1-Heptanol

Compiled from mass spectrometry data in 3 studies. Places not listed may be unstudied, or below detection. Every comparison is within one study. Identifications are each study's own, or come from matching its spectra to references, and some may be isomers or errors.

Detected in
- fruit (Cucumis melo)	1 study
- bud (Lycium barbarum)	1 study
- longissimus dorsi muscle (Oryctolagus cuniculus)	1 study